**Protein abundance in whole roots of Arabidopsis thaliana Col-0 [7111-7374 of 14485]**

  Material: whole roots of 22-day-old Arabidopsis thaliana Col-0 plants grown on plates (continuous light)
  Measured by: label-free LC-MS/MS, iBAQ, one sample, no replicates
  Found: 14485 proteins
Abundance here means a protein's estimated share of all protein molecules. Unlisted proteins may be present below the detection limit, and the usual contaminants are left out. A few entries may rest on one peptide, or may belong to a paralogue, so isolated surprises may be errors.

Sulfoquinovosyl transferase SQD2 (SQD2): 5.9 ppm; Symplekin (At1g27595): 5.9 ppm; HXXXD-type acyl-transferase family protein (At5g02890): 5.9 ppm; MsrB domain-containing protein (At2g17705): 5.9 ppm; Disease resistance protein RPP8 (RPP8): 5.9 ppm; Exocyst complex component EXO84C (EXO84C): 5.9 ppm; Fungal lipase-type domain-containing protein (At1g56630): 5.9 ppm; Probable receptor-like protein kinase At5g24010 (At5g24010): 5.9 ppm; Protein LIGHT-DEPENDENT SHORT HYPOCOTYLS 4 (LSH4): 5.9 ppm; Peroxisome biogenesis protein 19-2 (PEX19-2): 5.9 ppm; Probable polyamine transporter At1g31830 (At1g31830): 5.8 ppm; Glutamine-rich protein (At5g17510): 5.8 ppm; Uncharacterized protein AT4g32920 (At4g32920): 5.8 ppm.
F-box protein SKIP22 (SKIP22): 5.8 ppm; Uncharacterized membrane protein At3g27390 (At3g27390): 5.8 ppm; E3 SUMO-protein ligase SIZ1 (SIZ1): 5.8 ppm; Transmembrane protein, putative (DUF707) (At1g13000): 5.8 ppm; Pre-mRNA-processing protein 40C (PRP40C): 5.8 ppm; Interactor of constitutive active ROPs 2, chloroplastic (ICR2): 5.8 ppm; Purple acid phosphatase 22 (PAP22): 5.8 ppm; Coiled-coil domain-containing protein SCD2 (At5g13260): 5.8 ppm; Probable protein phosphatase 2C 17 (At1g78200): 5.8 ppm; AMSH-like ubiquitin thioesterase 1 (AMSH1): 5.8 ppm; Translation initiation factor IF-2, chloroplastic (At1g17220): 5.8 ppm; GLABROUS1 enhancer-binding protein-like 1 (GPL1): 5.8 ppm; Probable WRKY transcription factor 75 (WRKY75): 5.8 ppm.
AT3G42850: 5.8 ppm; Copper ion binding protein (At4g32610): 5.8 ppm; Uncharacterized protein At5g57000 (At5g57000): 5.8 ppm; Mitochondrial import inner membrane translocase subunit TIM23-1 (TIM23-1): 5.8 ppm; Uncharacterized protein At4g09620 (At4g09620): 5.8 ppm; Serine/threonine-protein kinase 1 (SIK1): 5.8 ppm; Autophagy protein 5 (ATG5): 5.8 ppm; Malonyl-CoA:anthocyanidin 5-O-glucoside-6''-O-malonyltransferase (5MAT): 5.8 ppm; UDP-glycosyltransferase 84A3 (UGT84A3): 5.8 ppm; U-box domain-containing protein 44 (PUB44): 5.8 ppm; BZIP domain-containing protein (At1g06070): 5.8 ppm; ALA-interacting subunit 1 (ALIS1): 5.8 ppm; Probable starch synthase 4, chloroplastic/amyloplastic (SS4): 5.8 ppm.
Putative ankyrin (At2g03430): 5.8 ppm; Protein BRASSINOSTEROID INSENSITIVE 1 (BRI1): 5.8 ppm; Snurportin-1 (At4g24880): 5.8 ppm; Protein MLN51 homolog (MLN51): 5.8 ppm; Metalloendoproteinase 2-MMP (2MMP): 5.8 ppm; Terpenoid synthase 9 (TPS09): 5.8 ppm; Glutathione S-transferase U3 (GSTU3): 5.8 ppm; Non-lysosomal glucosylceramidase (At1g33700): 5.8 ppm; (thale cress) hypothetical protein (At1g51580): 5.8 ppm; Programmed cell death protein 2 C-terminal domain-containing protein (At5g64830): 5.8 ppm; non-specific serine/threonine protein kinase (At4g14780): 5.8 ppm; Jasmonate-induced oxygenase 1 (JOX1): 5.8 ppm; DNL-type domain-containing protein (At3g54826): 5.7 ppm.
DNA N(6)-methyladenine demethylase ALKBH1C (ALKBH1C): 5.7 ppm; LOW PSII ACCUMULATION protein (DUF1995) (At5g48790): 5.7 ppm; AT3G05990: 5.7 ppm; TOM1-like protein 4 (TOL4): 5.7 ppm; Probable carboxylesterase 13 (CXE13): 5.7 ppm; Mitochondrial import inner membrane translocase subunit TIM14-1 (TIM14-1): 5.7 ppm; Ubiquitin carboxyl-terminal hydrolase 9 (UBP9): 5.7 ppm; Probable ubiquitin-like-specific protease 2B (ULP2B): 5.7 ppm; Protein CHROMATIN REMODELING 19 (ETL1): 5.7 ppm; Probable CCR4-associated factor 1 homolog 10 (CAF1-10): 5.7 ppm; Phospholipid-transporting ATPase 2 (ALA2): 5.7 ppm; Indole-3-acetic acid-amido synthetase GH3.15 (GH3.15): 5.7 ppm; E3 ubiquitin-protein ligase UPL6 (UPL6): 5.7 ppm.
S-adenosyl-L-methionine-dependent methyltransferases superfamily protein (At1g01180): 5.7 ppm; Isoprenylcysteine alpha-carbonyl methylesterase ICME (ICME): 5.7 ppm; Elicitor peptide 7 (PEP7): 5.7 ppm; Glutamyl-tRNA reductase 1, chloroplastic (HEMA1): 5.7 ppm; Galactose oxidase/kelch repeat superfamily protein (At1g18610): 5.7 ppm; At5g08320 (At5g08320): 5.7 ppm; Protein argonaute 5 (AGO5): 5.7 ppm; Carbon catabolite repressor protein 4 homolog 6 (CCR4-6): 5.7 ppm; Large ribosomal subunit protein bL32c (rpl32): 5.7 ppm; Nuclear pore complex protein NUP93B (NUP93B): 5.7 ppm; Sugar transporter ERD6-like 8 (At3g05150): 5.7 ppm; 3-hydroxyisobutyryl-CoA hydrolase-like protein 1, mitochondrial (At3g60510): 5.7 ppm; Peroxidase 52 (PER52): 5.7 ppm.
Arogenate dehydratase 3, chloroplastic (ADT3): 5.7 ppm; Disease resistance protein (TIR-NBS-LRR class) family (At5g45210): 5.7 ppm; Probable 3-hydroxyisobutyrate dehydrogenase, mitochondrial (At4g20930): 5.7 ppm; Putative protease Do-like 14 (DEGP14): 5.7 ppm; AUGMIN subunit 5 (AUG5): 5.7 ppm; Fasciclin-like arabinogalactan protein 4 (FLA4): 5.7 ppm; Protein kinase like protein (At3g25840): 5.7 ppm; KxDL motif protein (At3g29130): 5.7 ppm; Small ribosomal subunit protein uS7cz/uS7cy (rps7-A): 5.7 ppm; DNA repair REX1-B protein (At5g04910): 5.7 ppm; Uncharacterized protein (At4g23885): 5.7 ppm; Protein WVD2-like 2 (WDL2): 5.7 ppm; Glutathione S-transferase U28 (GSTU28): 5.7 ppm.
VQ domain-containing protein (At5g65170): 5.6 ppm; AT1G78880: 5.6 ppm; AT1G31870: 5.6 ppm; Uncharacterized protein (At5g39090): 5.6 ppm; Protein MAIN-LIKE 2 (At2g04865): 5.6 ppm; AP-1 complex subunit mu-1 (AP1M1): 5.6 ppm; Iron-sulfur assembly protein IscA, chloroplastic (ISCA): 5.6 ppm; Sialyltransferase-like protein 2 (SIA2): 5.6 ppm; Zinc finger CCCH domain-containing protein 41 (At3g27700): 5.6 ppm; Bifunctional UDP-glucose 4-epimerase and UDP-xylose 4-epimerase 3 (UGE3): 5.6 ppm; RINT1-like protein MAG2 (MAG2): 5.6 ppm; Protein PSK SIMULATOR 3 (PSI3): 5.6 ppm; Chorismate mutase 1, chloroplastic (CM1): 5.6 ppm.
Arogenate dehydratase 4, chloroplastic (ADT4): 5.6 ppm; Rho GTPase-activating protein 7 (ROPGAP7): 5.6 ppm; Radical SAM superfamily protein (At2g39670): 5.6 ppm; Serine/arginine-rich splicing factor RS40 (RS40): 5.6 ppm; Zinc knuckle (CCHC-type) family protein (At5g20220): 5.6 ppm; Purine permease 14 (PUP14): 5.6 ppm; Probable calcium-binding protein CML21 (CML21): 5.6 ppm; Sterol 3-beta-glucosyltransferase UGT80B1 (UGT80B1): 5.6 ppm; (thale cress) hypothetical protein (At4g22000): 5.6 ppm; Oxysterol-binding protein-related protein 1C (ORP1C): 5.6 ppm; Plant intracellular Ras-group-related LRR protein 6 (PIRL6): 5.6 ppm; Chaperone protein dnaJ 16 (ATJ16): 5.6 ppm; Protein ABA DEFICIENT 4, chloroplastic (ABA4): 5.6 ppm.
Uncharacterized calcium-binding protein At1g02270 (At1g02270): 5.6 ppm; Alanine--tRNA ligase, chloroplastic/mitochondrial (EMB86): 5.6 ppm; Metalloendoproteinase 5-MMP (5MMP): 5.6 ppm; Vacuolar protein sorting-associated protein 20 homolog 1 (VPS20.1): 5.6 ppm; (thale cress) hypothetical protein (At5g04440): 5.6 ppm; Pre-mRNA-splicing factor ATP-dependent RNA helicase DEAH10 (RID1): 5.6 ppm; Phosphatidylinositol-3-phosphatase SAC1 (SAC1): 5.6 ppm; At4g28820 (At4g28820): 5.6 ppm; Probable protein S-acyltransferase 7 (PAT07): 5.6 ppm; Disease resistance protein UNI (UNI): 5.6 ppm; CDP-diacylglycerol--glycerol-3-phosphate 3-phosphatidyltransferase 1, chloroplastic/mitochondrial (PGPS1): 5.6 ppm; Transmembrane 9 superfamily member 5 (TMN5): 5.6 ppm; (thale cress) hypothetical protein (At1g28510): 5.6 ppm.
Transducin/WD40 repeat-like superfamily protein (At1g20540): 5.6 ppm; Protein DETOXIFICATION 47, chloroplastic (DTX47): 5.5 ppm; Uncharacterized protein At4g14200 (At4g14200): 5.5 ppm; PWWP domain-containing protein 2 (PDP2): 5.5 ppm; Pyruvate, phosphate dikinase regulatory protein 1, chloroplastic (RP1): 5.5 ppm; Beta-glucosidase 10 (BGLU10): 5.5 ppm; Cullin-2 (CUL2): 5.5 ppm; Farnesol kinase, chloroplastic (FOLK): 5.5 ppm; Transcription initiation factor TFIID subunit 5 (TAF5): 5.5 ppm; Cytochrome b561, DM13 and DOMON domain-containing protein At5g54830 (At5g54830): 5.5 ppm; Protein BRI1-5 ENHANCED 1 (BEN1): 5.5 ppm; AT1G07705: 5.5 ppm; General transcription factor IIH subunit 2 (GTF2H2): 5.5 ppm.
Extracellular ligand-gated ion channel protein (DUF3537) (At1g50630): 5.5 ppm; (thale cress) hypothetical protein (At4g38260): 5.5 ppm; Galactoside 2-alpha-L-fucosyltransferase (FUT1): 5.5 ppm; EP1-like glycoprotein 1 (At1g78820): 5.5 ppm; Uncharacterized protein (At3g18510): 5.5 ppm; Peroxisomal ATPase PEX1 (PEX1): 5.5 ppm; Sphingoid long-chain bases kinase 2, mitochondrial (LCKB2): 5.5 ppm; S-adenosyl-L-methionine-dependent methyltransferases superfamily protein (At5g44170): 5.5 ppm; DC-UbP/UBTD2 N-terminal domain-containing protein (At1g16960): 5.5 ppm; MEE50 (At4g00231): 5.5 ppm; SAC3 family protein A (SAC3A): 5.5 ppm; Acidic endochitinase (CHIB1): 5.5 ppm; Midasin (MDN1): 5.5 ppm.
DUF21 domain-containing protein At1g55930, chloroplastic (CBSDUFCH2): 5.5 ppm; Diphthine methyltransferase (At5g63010): 5.5 ppm; Probable inactive ATP-dependent zinc metalloprotease FTSHI 1, chloroplastic (FTSHI1): 5.5 ppm; AT5G58210: 5.5 ppm; Protein ACCUMULATION AND REPLICATION OF CHLOROPLASTS 6, chloroplastic (ARC6): 5.5 ppm; (thale cress) hypothetical protein (At3g48180): 5.5 ppm; RNA polymerase II subunit A C-terminal domain phosphatase SSU72 (At1g73820): 5.5 ppm; Uncharacterized protein At1g73460 (At1g73460): 5.5 ppm; PRLI-interacting factor A (At5g19900): 5.5 ppm; 1,4-dihydroxy-2-naphthoyl-CoA synthase, peroxisomal (MENB): 5.5 ppm; AT1G33330: 5.5 ppm; Protein C2-DOMAIN ABA-RELATED 11 (CAR11): 5.5 ppm; Aldehyde oxidase GLOX (At3g53950): 5.5 ppm.
Mediator of RNA polymerase II transcription subunit 17 (MED17): 5.5 ppm; 2-oxoisovalerate dehydrogenase subunit beta 1, mitochondrial (BCDH BETA1): 5.5 ppm; Auxin efflux carrier component 3 (PIN3): 5.5 ppm; Histone H2B.4 (At2g37470): 5.5 ppm; Translocase of chloroplast 90, chloroplastic (TOC90): 5.4 ppm; AT4G23490 protein (At4g23490): 5.4 ppm; Exostosin family protein (At1g34270): 5.4 ppm; RPM1-interacting protein 4 (RIN4): 5.4 ppm; 3-ketoacyl-CoA synthase 9 (KCS9): 5.4 ppm; Metal-dependent protein hydrolase (At3g49320): 5.4 ppm; peptidylprolyl isomerase (At2g30695): 5.4 ppm; Autophagy-related protein 18h (ATG18H): 5.4 ppm; SWI/SNF complex subunit SWI3D (SWI3D): 5.4 ppm.
Uncharacterized protein At4g26450 (At4g26450): 5.4 ppm; GDSL esterase/lipase LIP-4 (LIP4): 5.4 ppm; Signal recognition particle 43 kDa protein, chloroplastic (CAO): 5.4 ppm; P-loop containing nucleoside triphosphate hydrolases superfamily protein (At4g04180): 5.4 ppm; Uncharacterized protein At2g37160 (At2g37160): 5.4 ppm; Sphingoid long-chain bases kinase 1 (LCBK1): 5.4 ppm; Myosin heavy chain-like protein (At5g59210): 5.4 ppm; AT5G42860: 5.4 ppm; Glycerophosphodiester phosphodiesterase GDPD2 (GDPD2): 5.4 ppm; Trihelix transcription factor ASIL2 (ASIL2): 5.4 ppm; THO complex subunit 7B (THO7B): 5.4 ppm; Zinc finger CCCH domain-containing protein 3 (At1g04990): 5.4 ppm; Probable glycosyltransferase STELLO1 (STL1): 5.4 ppm.
Uncharacterized protein AT4g01390 (At4g01390): 5.4 ppm; Histone-lysine N-methyltransferase family member SUVH9 (SUVH9): 5.4 ppm; Phosphoglucan phosphatase LSF2, chloroplastic (LSF2): 5.4 ppm; Protein NETWORKED 2D (NET2D): 5.4 ppm; Aldehyde dehydrogenase family 3 member I1, chloroplastic (ALDH3I1): 5.4 ppm; Probable zinc metalloprotease EGY2, chloroplastic (EGY2): 5.4 ppm; (thale cress) hypothetical protein (At2g41945): 5.4 ppm; DNA-directed RNA polymerase subunit beta (rpoB): 5.4 ppm; Rhomboid-like protein 15 (RBL15): 5.4 ppm; GDSL esterase/lipase At5g37690 (At5g37690): 5.4 ppm; Cytochrome P450 89A9 (CYP89A9): 5.4 ppm; TMPIT-like protein (At4g10430): 5.4 ppm; GDSL esterase/lipase (At1g11320): 5.4 ppm.
Uncharacterized protein At5g66950 (At5g66950): 5.4 ppm; Probable inactive ATP-dependent zinc metalloprotease FTSHI 2, chloroplastic (FTSHI2): 5.4 ppm; Rubisco accumulation factor 1.1, chloroplastic (RAF1.1): 5.4 ppm; Glycosyl hydrolase family protein (At3g47040): 5.4 ppm; AT4g20040/F18F4_140 (At4g20040): 5.4 ppm; Probable pectate lyase 16 (At4g22080): 5.4 ppm; THO complex subunit 1 (THO1): 5.4 ppm; Long chain acyl-CoA synthetase 3 (LACS3): 5.4 ppm; DNA (cytosine-5)-methyltransferase CMT3 (CMT3): 5.4 ppm; (thale cress) hypothetical protein (At3g17300): 5.4 ppm; Uncharacterized protein (At3g12590): 5.4 ppm; Uncharacterized protein AT4g13400 (At4g13400): 5.3 ppm; Pectinesterase 31 (PME31): 5.3 ppm.
Small RNA degrading nuclease 1 (SDN1): 5.3 ppm; High mobility group B protein 9 (HMGB9): 5.3 ppm; DUF7734 domain-containing protein (At2g01755): 5.3 ppm; ceramide glucosyltransferase (At2g19880): 5.3 ppm; CwfJ-like family protein (At1g56290): 5.3 ppm; AT5G17270: 5.3 ppm; AT4G32780: 5.3 ppm; TRM10: 5.3 ppm; (thale cress) hypothetical protein (At3g59470): 5.3 ppm; Kinesin-like protein KIN-UB (KINUB): 5.3 ppm; F-box protein At4g00755 (At4g00755): 5.3 ppm; Cellulose synthase-like protein D2 (CSLD2): 5.3 ppm; SURP and G-patch domain-containing protein 1-like protein (At3g52120): 5.3 ppm.
indole-3-glycerol-phosphate synthase (At5g48220): 5.3 ppm; AT3G47210: 5.3 ppm; GATA transcription factor 25 (GATA25): 5.3 ppm; Transcription factor bHLH13 (BHLH13): 5.3 ppm; Casein kinase 1-like protein 8 (CKL8): 5.3 ppm; Mitogen-activated protein kinase 9 (MPK9): 5.3 ppm; Nudix hydrolase 8 (NUDT8): 5.3 ppm; G-type lectin S-receptor-like serine/threonine-protein kinase At2g19130 (At2g19130): 5.3 ppm; Polyadenylate-binding protein-interacting protein 8 (CID8): 5.3 ppm; Dual specificity protein kinase YAK1 homolog (YAK1): 5.3 ppm; 4-diphosphocytidyl-2-C-methyl-D-erythritol kinase, chloroplastic (ISPE): 5.3 ppm; AT1G76460 protein (At1g76460): 5.3 ppm; Endonuclease/exonuclease/phosphatase domain-containing protein (At4g30900): 5.3 ppm.
Probable protein phosphatase 2C 55 (At4g16580): 5.3 ppm; Aminotransferase class I/classII large domain-containing protein (At4g28410): 5.3 ppm; Polyamine oxidase 3 (PAO3): 5.3 ppm; Early nodulin-like protein 8 (ENODL8): 5.3 ppm; PTI1-like tyrosine-protein kinase At3g15890 (At3g15890): 5.3 ppm; ABC transporter B family member 9 (ABCB9): 5.3 ppm; Heavy metal-associated isoprenylated plant protein 27 (HIPP27): 5.3 ppm; Glutaredoxin-like protein (At4g08280): 5.3 ppm; Hexokinase-1 protein (At1g05205): 5.3 ppm; PRA1 family protein H (PRA1H): 5.3 ppm; Structural maintenance of chromosomes protein 6A (SMC6A): 5.3 ppm; Lysophospholipid acyltransferase 2 (LPCAT2): 5.3 ppm; (thale cress) hypothetical protein (At4g30060): 5.3 ppm.
At4g04614 (At4g04614): 5.3 ppm; Protein S-acyltransferase 8 (PAT08): 5.2 ppm; F3F19.21 protein (At1g13190): 5.2 ppm; Protein IQ-DOMAIN 1 (IQD1): 5.2 ppm.